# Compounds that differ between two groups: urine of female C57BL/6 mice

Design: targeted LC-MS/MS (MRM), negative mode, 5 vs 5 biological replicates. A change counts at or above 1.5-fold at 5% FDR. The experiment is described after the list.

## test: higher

| Compound | Fold |
| --- | --- |
| Ascorbic acid | 200x |
| Glycolic acid | 3.8x |
| cAMP | 2.9x |
| Glucuronic acid | 2.5x |
| Xanthurenic acid | 2.4x |
| Phenyllactic acid | 2.3x |
| N-Acetylalanine | 2.1x |
| Indole-3-carboxylic acid | 2x |
| Tyrosine | 2x |
| Phenylpyruvic acid | 2x |
| Allantoin | 1.7x |
| Quinolinic acid | 1.6x |
| Kynurenic acid | 1.6x |
| Gluconic acid | 1.5x |

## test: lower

| Compound | Fold |
| --- | --- |
| Malic acid | 2.2x |
| Pyruvic acid | 2x |

What differed: TCDD 10 µg/kg vs sesame oil vehicle (every 4 days, day 26). Female C57BL/6 mice were gavaged every four days with 10 µg/kg TCDD or with the sesame oil vehicle, and urine was collected over two hours on day 26. TCDD is a dioxin that binds the aryl hydrocarbon receptor (AhR) and reprograms liver metabolism, including the induction of conjugating enzymes. Metabolites were measured with a targeted negative-mode triple-quadrupole LC-MS/MS panel.

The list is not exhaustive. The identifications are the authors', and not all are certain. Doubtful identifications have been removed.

Ascorbic acid shows by far the largest rise, accompanied by glucuronic and gluconic acid. In mice the liver makes ascorbate from glucuronate, and TCDD is known to raise urinary ascorbate in rodents. Several tryptophan catabolites (xanthurenic, kynurenic and quinolinic acid, and indole-3-carboxylic acid) also increase, while pyruvic and malic acid decrease.